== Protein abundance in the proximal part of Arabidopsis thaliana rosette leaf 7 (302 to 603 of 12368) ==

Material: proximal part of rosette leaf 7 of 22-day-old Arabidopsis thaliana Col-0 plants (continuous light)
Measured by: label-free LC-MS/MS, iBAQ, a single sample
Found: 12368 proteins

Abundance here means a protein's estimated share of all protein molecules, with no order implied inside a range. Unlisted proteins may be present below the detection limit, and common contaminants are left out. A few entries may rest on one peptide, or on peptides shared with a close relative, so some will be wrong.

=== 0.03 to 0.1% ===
symbol	protein_name
AAE3	Oxalate--CoA ligase
ABCG36	ABC transporter G family member 36
ACO3	Aconitate hydratase 3, mitochondrial
ACP4	Acyl carrier protein 4, chloroplastic
ADF2	Actin-depolymerizing factor 2
ADF3	Actin-depolymerizing factor 3
ADG2	Glucose-1-phosphate adenylyltransferase large subunit 1, chloroplastic
AIR12	Auxin-induced in root cultures protein 12
ALAAT1	Alanine aminotransferase 1, mitochondrial
ALDH10A8	Aminoaldehyde dehydrogenase ALDH10A8, chloroplastic
ALDH2B4	Aldehyde dehydrogenase family 2 member B4, mitochondrial
ANN1	Annexin D1
AOC2	Allene oxide cyclase 2, chloroplastic
APE1	
APG	GDSL esterase/lipase APG
APS1	ATP sulfurylase 1, chloroplastic
ARGAH2	Arginase 2, chloroplastic/mitochondrial
ARL8A	ADP-ribosylation factor-like protein 8a
ASP1	Aspartate aminotransferase, mitochondrial
ASP2	Aspartate aminotransferase, cytoplasmic isozyme 1
At1g01170	(thale cress) hypothetical protein
At1g04040	At1g04040/F21M11_2
At1g04170	protein-synthesizing GTPase
At1g10590	At1g10590/F20B24_1
At1g14810	Semialdehyde dehydrogenase family protein
AT1G15140	
AT1G17100	
At1g23190	Probable phosphoglucomutase, cytoplasmic 1
At1g29660	GDSL esterase/lipase At1g29660
At1g32220	Uncharacterized protein At1g32220, chloroplastic
At1g33590	Leucine-rich repeat (LRR) family protein
At1g52510	(thale cress) hypothetical protein
At1g56190	Phosphoglycerate kinase 2, chloroplastic
At1g67280	Probable lactoylglutathione lyase, chloroplastic
At1g68590	Small ribosomal subunit protein cS23z
At1g76160	Pectinesterase, putative
At1g78850	EP1-like glycoprotein 3
At2g14610	Pathogenesis-related protein 1
At2g20420	Succinate--CoA ligase [ADP-forming] subunit beta, mitochondrial
At2g47710	Adenine nucleotide alpha hydrolases-like superfamily protein
At3g08030	Uncharacterized protein At3g08030
At3g08740	Elongation factor P (EF-P) family protein
At3g12390	Nascent polypeptide-associated complex subunit alpha-like protein 1
At3g17020	AT3g17020/K14A17_14
At3g20820	Leucine-rich repeat-containing N-terminal plant-type domain-containing protein
At3g24170	Glutathione reductase, cytosolic
At3g26450	Major latex protein, putative
AT3G44100	
At3g54400	Peptidase A1 domain-containing protein
At4g00165	Putative lipid-binding protein At4g00165
At4g02530	Thylakoid lumenal 16.5 kDa protein, chloroplastic
At4g10480	Nascent polypeptide-associated complex subunit alpha-like protein 4
At4g18440	Adenylosuccinate lyase
At5g01650	Tautomerase/MIF superfamily protein
At5g01750	Protein LURP-one-related 15
At5g02240	Uncharacterized protein At5g02240
At5g08300	Succinate--CoA ligase [ADP-forming] subunit alpha-1, mitochondrial
At5g10160	3-hydroxyacyl-[acyl-carrier-protein] dehydratase
At5g11200	RNA helicase
At5g13450	ATP synthase subunit O, mitochondrial
At5g13850	Nascent polypeptide-associated complex subunit alpha-like protein 3
At5g14910	AT5g14910/F2G14_30
At5g24165	(thale cress) hypothetical protein
At5g24490	30S ribosomal protein
At5g28840	GDP-mannose 3,5-epimerase
AT5G37360	
AT5G44020	
At5g47030	ATP synthase subunit delta', mitochondrial
At5g47190	Large ribosomal subunit protein bL19cy
At5g55070	Dihydrolipoyllysine-residue succinyltransferase component of 2-oxoglutarate dehydrogenase complex 1, mitochondrial
At5g58330	Malate dehydrogenase [NADP], chloroplastic
ATPC	ATP synthase subunit gamma, mitochondrial
atpI	ATP synthase subunit a, chloroplastic
ATX1	Copper transport protein ATX1
AVP1	Pyrophosphate-energized vacuolar membrane proton pump 1
AXS2	UDP-D-apiose/UDP-D-xylose synthase 2
BCA4	Beta carbonic anhydrase 4
BOU	Mitochondrial carnitine/acylcarnitine carrier-like protein
BSD2	Protein BUNDLE SHEATH DEFECTIVE 2, chloroplastic
BTR1	Protein BTR1
CAD7	Cinnamyl alcohol dehydrogenase 7
CAD9	Probable cinnamyl alcohol dehydrogenase 9
CDC48A	Cell division control protein 48 homolog A
CDSP32	Thioredoxin-like protein CDSP32, chloroplastic
CHC2	Clathrin heavy chain 2
CHLI2	Magnesium-chelatase subunit ChlI-2, chloroplastic
CLH1	Chlorophyllase-1
clpP1	Chloroplastic ATP-dependent Clp protease proteolytic subunit 1
CLPP5	ATP-dependent Clp protease proteolytic subunit 5, chloroplastic
CLPP6	ATP-dependent Clp protease proteolytic subunit 6, chloroplastic
CNX1	Calnexin homolog 1
CORI3	Cystine lyase CORI3
COX2	Cytochrome c oxidase subunit 2
CP12-1	Calvin cycle protein CP12-1, chloroplastic
CP29A	29 kDa ribonucleoprotein, chloroplastic
CP33	RNA-binding protein CP33, chloroplastic
CPN60	Chaperonin CPN60, mitochondrial
CRT2	Calreticulin-2
CSD1	Superoxide dismutase [Cu-Zn] 1
CSD2	Superoxide dismutase [Cu-Zn] 2, chloroplastic
CSD3	Superoxide dismutase [Cu-Zn] 3
CURT1A	Protein CURVATURE THYLAKOID 1A, chloroplastic
CURT1B	Protein CURVATURE THYLAKOID 1B, chloroplastic
CYP38	Peptidyl-prolyl cis-trans isomerase CYP38, chloroplastic
CYSC1	Bifunctional L-3-cyanoalanine synthase/cysteine synthase C1, mitochondrial
DAP	LL-diaminopimelate aminotransferase, chloroplastic
DEGP1	Protease Do-like 1, chloroplastic
DGR2	Protein DUF642 L-GALACTONO-1,4-LACTONE-RESPONSIVE GENE 2
DHAR3	Glutathione S-transferase DHAR3, chloroplastic
DIT1	Dicarboxylate transporter 1, chloroplastic
DXR	1-deoxy-D-xylulose 5-phosphate reductoisomerase, chloroplastic
E1 ALPHA	Pyruvate dehydrogenase E1 component subunit alpha-1, mitochondrial
EBP1	ERBB-3 BINDING PROTEIN 1
EMB1241	
EMB2360	Glutathione reductase, chloroplastic
ENH1	
ERD14	Dehydrin ERD14
FBA5	Fructose-bisphosphate aldolase 5, cytosolic
FDH1	Formate dehydrogenase, chloroplastic/mitochondrial
FKBP12	Peptidyl-prolyl cis-trans isomerase FKBP12
FKBP16-3	Peptidyl-prolyl cis-trans isomerase FKBP16-3, chloroplastic
FLA13	Fasciclin-like arabinogalactan protein 13
FQR1	NAD(P)H dehydrogenase (quinone) FQR1
FTRC	Ferredoxin-thioredoxin reductase catalytic chain, chloroplastic
GAD2	Glutamate decarboxylase 2
GDPDL1	Glycerophosphodiester phosphodiesterase GDPDL1
GGP1	Gamma-glutamyl peptidase 1
GLDP2	Glycine dehydrogenase (decarboxylating) 2, mitochondrial
GLN1-2	Glutamine synthetase cytosolic isozyme 1-2
GLX1	Lactoylglutathione lyase GLX1
GLYK	D-glycerate 3-kinase, chloroplastic
GLYR1	Glyoxylate/succinic semialdehyde reductase 1
GPX1	Phospholipid hydroperoxide glutathione peroxidase 1, chloroplastic
GRF4	14-3-3-like protein GF14 phi
GRXC5	Glutaredoxin-C5, chloroplastic
GSH1	Glutamate--cysteine ligase, chloroplastic
GSTF10	Glutathione S-transferase F10
H2B	Histone H2B.6
HCF136	Photosystem II stability/assembly factor HCF136, chloroplastic
HCF244	Protein HIGH CHLOROPHYLL FLUORESCENCE PHENOTYPE 244, chloroplastic
HEME2	Uroporphyrinogen decarboxylase 2, chloroplastic
HP30-1	Chloroplastic import inner membrane translocase subunit HP30-1
HPR2	Glyoxylate/hydroxypyruvate reductase A HPR2
HSP70-14	Heat shock 70 kDa protein 14
HSP90-5	Heat shock protein 90-5, chloroplastic
HSP90-7	Endoplasmin homolog
HTR2	Histone H3.1
IDH1	Isocitrate dehydrogenase [NAD] regulatory subunit 1, mitochondrial
IDH5	Isocitrate dehydrogenase [NAD] catalytic subunit 5, mitochondrial
IIL1	3-isopropylmalate dehydratase large subunit, chloroplastic
IMDH1	3-isopropylmalate dehydrogenase 1, chloroplastic
ISPG	4-hydroxy-3-methylbut-2-en-1-yl diphosphate synthase (ferredoxin), chloroplastic
KAS1	3-oxoacyl-[acyl-carrier-protein] synthase I, chloroplastic
LACS4	Long chain acyl-CoA synthetase 4
LAP1	Leucine aminopeptidase 1
LHB1B2	
LHCA2	Photosystem I chlorophyll a/b-binding protein 2, chloroplastic
LIR1	Light-regulated protein 1, chloroplastic
LRX3	Leucine-rich repeat extensin-like protein 3
LRX4	Leucine-rich repeat extensin-like protein 4
LTA2	Dihydrolipoyllysine-residue acetyltransferase component 4 of pyruvate dehydrogenase complex, chloroplastic
LTPG1	Non-specific lipid transfer protein GPI-anchored 1
MES2	Methylesterase 2
MET1	Protein MET1, chloroplastic
ML3	MD-2-related lipid-recognition protein 3
MPA1	Puromycin-sensitive aminopeptidase
MPH1	Protein MAINTENANCE OF PSII UNDER HIGH LIGHT 1
MPPalpha1	Probable mitochondrial-processing peptidase subunit alpha-1, mitochondrial
MPPbeta	Probable mitochondrial-processing peptidase subunit beta, mitochondrial
MSR4	Peptide methionine sulfoxide reductase A4, chloroplastic
MSRB2	Peptide methionine sulfoxide reductase B2, chloroplastic
MYH	Adenine DNA glycosylase
NADP-ME2	NADP-dependent malic enzyme 2
NDPK2	Nucleoside diphosphate kinase II, chloroplastic
NTF2A	Nuclear transport factor 2A
NTF2B	Nuclear transport factor 2B
NTRC	NADPH-dependent thioredoxin reductase 3
OMT1	Flavone 3'-O-methyltransferase 1
P23-1	Co-chaperone protein p23-1
PAB1	Proteasome subunit alpha type-2-A
PATL1	Patellin-1
PBD2	Proteasome subunit beta type-2-B
PDF2.3	Defensin-like protein 1
PDH2	Pyruvate dehydrogenase E1 component subunit beta-1, mitochondrial
PDIL1-1	Protein disulfide isomerase-like 1-1
PDX11	Pyridoxal 5'-phosphate synthase subunit PDX1.1
PDX13	Pyridoxal 5'-phosphate synthase subunit PDX1.3
PED1	3-ketoacyl-CoA thiolase 2, peroxisomal
PER12	Peroxidase 12
PETs	Polyprotein of EF-Ts, chloroplastic
PGD2	6-phosphogluconate dehydrogenase, decarboxylating 2
PGMP	Phosphoglucomutase, chloroplastic
PGRL1A	PGR5-like protein 1A, chloroplastic
PHS2	Alpha-glucan phosphorylase 2, cytosolic
PIP1-3	Aquaporin PIP1-3
PIP2-1	Aquaporin PIP2-1
PIP2-2	Aquaporin PIP2-2
PIP2-7	Aquaporin PIP2-7
PLAT1	PLAT domain-containing protein 1
PLAT2	PLAT domain-containing protein 2
PLDALPHA1	Phospholipase D alpha 1
PLGG1	Plastidal glycolate/glycerate translocator 1, chloroplastic
PMDH1	Malate dehydrogenase 1, peroxisomal
PME3	Pectinesterase/pectinesterase inhibitor 3
PNSL5	Photosynthetic NDH subunit of lumenal location 5, chloroplastic
PORC	Protochlorophyllide reductase C, chloroplastic
PPL1	PsbP-like protein 1, chloroplastic
PPOX1	Protoporphyrinogen oxidase 1, chloroplastic
PREP1	Presequence protease 1, chloroplastic/mitochondrial
PRXIIF	Peroxiredoxin-2F, mitochondrial
PSAG	Photosystem I reaction center subunit V, chloroplastic
PSAK	Photosystem I reaction center subunit psaK, chloroplastic
PSAT1	Phosphoserine aminotransferase 1, chloroplastic
PSB27-1	Photosystem II repair protein PSB27-H1, chloroplastic
PSB28	Photosystem II reaction center PSB28 protein, chloroplastic
PSBR	Photosystem II 10 kDa polypeptide, chloroplastic
PSBT	Photosystem II 5 kDa protein, chloroplastic
RABB1C	Ras-related protein RABB1c
RACK1A	Small ribosomal subunit protein RACK1z
RAN1	GTP-binding nuclear protein Ran-1
RD21A	Cysteine proteinase RD21A
RIDA	Reactive Intermediate Deaminase A, chloroplastic
RPL10	Large ribosomal subunit protein uL10c
RPL17B	Large ribosomal subunit protein uL22y
RPL21	Large ribosomal subunit protein bL21c
rpl22	Large ribosomal subunit protein uL22c
RPL22B	Large ribosomal subunit protein eL22z
rpl23-A	Large ribosomal subunit protein uL23cz/uL23cy
RPL24	Large ribosomal subunit protein uL24c
RPL27	Large ribosomal subunit protein bL27c
RPL31	Large ribosomal subunit protein bL31c
RPL32A	Large ribosomal subunit protein eL32z
RPL34C	Large ribosomal subunit protein eL34x
RPL35A	Large ribosomal subunit protein uL29z
RPL36C	Large ribosomal subunit protein eL36x
RPL37C	Large ribosomal subunit protein eL37x
RPL4	Large ribosomal subunit protein uL4c
RPL4A	Large ribosomal subunit protein uL4z
RPL7B	Large ribosomal subunit protein uL30y
RPL8A	Large ribosomal subunit protein uL2z
RPP0B	Large ribosomal subunit protein uL10y
RPS14C	Small ribosomal subunit protein uS11x
rps15	Small ribosomal subunit protein uS15c
RPS15AA	Small ribosomal subunit protein uS8z/uS8w
RPS16-1	Small ribosomal subunit protein bS16cy
RPS16A	Small ribosomal subunit protein uS9z
RPS18A	Small ribosomal subunit protein uS13z/uS13y/uS13x
RPS19A	Small ribosomal subunit protein eS19z
rps2	Small ribosomal subunit protein uS2c
RPS23B	Small ribosomal subunit protein uS12y
RPS27B	Small ribosomal subunit protein eS27y
RPS27D	Small ribosomal subunit protein eS27w
RPS28C	Small ribosomal subunit protein eS28x
RPS30A	Small ribosomal subunit protein eS30z/eS30y/eS30x
RPS3AB	Small ribosomal subunit protein eS1y
rps5	Small ribosomal subunit protein uS5c
RPS7A	Small ribosomal subunit protein eS7z
RPS7C	Small ribosomal subunit protein eS7x
RPS9	Small ribosomal subunit protein uS9c
RTNLB1	Reticulon-like protein B1
SBP2	Selenium-binding protein 2
SBT1.4	Subtilisin-like protease SBT1.4
SDH	Sorbitol dehydrogenase
SFGH	S-formylglutathione hydrolase
SHM4	Serine hydroxymethyltransferase 4
SIR	Assimilatory sulfite reductase (ferredoxin), chloroplastic
SMD1B	Small nuclear ribonucleoprotein SmD1b
STIC2	Nucleoid-associated protein At2g24020, chloroplastic
STR9	Rhodanese-like domain-containing protein 9, chloroplastic
THF1	Protein THYLAKOID FORMATION 1, chloroplastic
THFS	Formate--tetrahydrofolate ligase
TIC110	Protein TIC110, chloroplastic
TIC55	Protein TIC 55, chloroplastic
TIC62	Protein TIC 62, chloroplastic
TIG	Trigger factor-like protein TIG, Chloroplastic
TIL	Temperature-induced lipocalin-1
TL17	Thylakoid lumenal 17.4 kDa protein, chloroplastic
TUBA3	
TUBB4	Tubulin beta-4 chain
TUBB6	Tubulin beta-6 chain
UBC10	Ubiquitin-conjugating enzyme E2 10
UGD2	UDP-glucose 6-dehydrogenase 2
UGP1	UTP--glucose-1-phosphate uridylyltransferase 1
UGT87A1	UDP-glycosyltransferase 87A1
VHA-C	V-type proton ATPase subunit C
VHA-H	V-type proton ATPase subunit H
VTE3	2-methyl-6-phytyl-1,4-hydroquinone methyltransferase, chloroplastic
XTH6	Probable xyloglucan endotransglucosylase/hydrolase protein 6
XYL1	Alpha-xylosidase 1
YchF1	Obg-like ATPase 1
YMF19	ATP synthase protein YMF19
ZOP1	Zinc finger protein ZOP1

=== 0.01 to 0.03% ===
id	name
ACLB-2	ATP-citrate synthase beta chain protein 2
At1g24360	3-oxoacyl-[acyl-carrier-protein] reductase, chloroplastic
At2g27680	At2g27680/F15K20.22
AT3G52500	
HS1	Stress-response A/B barrel domain-containing protein HS1
LQY1	Protein disulfide-isomerase LQY1, chloroplastic
OSCA3.1	Hyperosmolality-gated Ca2+ permeable channel 3.1
PGM2	Probable 2,3-bisphosphoglycerate-independent phosphoglycerate mutase 2
PMM	Phosphomannomutase
ycf4	Photosystem I assembly protein Ycf4